## Metabolite changes in Changsha stinky tofu brine after 15 days of fermentation, negative-ion LC-MS

Stinky tofu brine is a spontaneously fermented liquor of vegetables, mushrooms and soybean products. Its bacteria convert aromatic amino acids into odorous phenols and indoles. This comparison contrasts brine fermented for 15 days with freshly made brine.

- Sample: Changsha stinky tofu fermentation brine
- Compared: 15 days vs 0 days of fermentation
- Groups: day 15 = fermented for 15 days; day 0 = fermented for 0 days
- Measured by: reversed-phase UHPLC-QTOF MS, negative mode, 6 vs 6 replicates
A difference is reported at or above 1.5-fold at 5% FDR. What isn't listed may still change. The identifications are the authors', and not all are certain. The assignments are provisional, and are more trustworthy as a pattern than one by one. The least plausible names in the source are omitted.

Of 54 compounds tested, 21 were higher and 24 lower in “day 15” than in “day 0”.

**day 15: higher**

| metabolite | fold change |
| --- | --- |
| Caproic acid | 200x |
| 10-Hydroxystearic acid | 18x |
| Indole-3-acetic acid | 17x |
| Indolelactic acid | 14x |
| Leu-Ile | 14x |
| Oleic acid | 9.7x |
| FA 18:2 | 6x |
| 2-Isopropylmalic acid | 4.8x |
| 9,10,13-Trihydroxystearic acid | 4x |
| Indole-3-carboxaldehyde | 3.7x |
| Glutaric acid | 3.6x |
| Palmitic acid | 3.6x |
| Pantothenic acid | 3.4x |
| 3-Hydroxybutyric acid | 2.9x |
| Indole-3-carboxylic acid | 2.8x |
| N-Acetylglutamic acid | 2.6x |
| Val-Leu | 2.4x |
| Benzoic acid | 2.1x |
| Malonic acid | 2.1x |
| 9,10-DiHOME | 1.8x |
| Phenyllactic acid | 1.6x |

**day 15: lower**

| metabolite | fold change |
| --- | --- |
| Daidzin | 100x |
| Citric acid | 92x |
| Trehalose | 34x |
| cis-Aconitic acid | 22x |
| LPC 18:3 | 16x |
| LPC 18:2 | 14x |
| LPE 18:3 | 14x |
| LPE 18:2 | 12x |
| LPC 18:1 | 10x |
| 4-Hydroxycinnamic acid | 9.9x |
| LPE 16:0 | 8.1x |
| LPC 16:0 | 7.4x |
| Tryptophan | 6.6x |
| Soyasaponin I | 5.9x |
| Daidzein | 5.5x |
| GMP | 5.1x |
| LPE 18:1 | 5.1x |
| Guanosine | 2.6x |
| Pyroglutamic acid | 2.6x |
| 13-HODE | 2.5x |
| Phenylalanine | 2.5x |
| Glycitein | 2.4x |
| Uridine | 2.3x |
| Tyrosine | 2.2x |

The first two weeks bring a sharp rise in caproic acid and in the tryptophan products indole-3-acetic acid and indolelactic acid, while tryptophan itself falls. Daidzin, citric acid, trehalose and several lysophosphatidylcholines and lysophosphatidylethanolamines drop steeply, consistent with microbes consuming sugars and organic acids and hydrolysing glycosides and phospholipids. Annotations come from an untargeted survey and are tentative.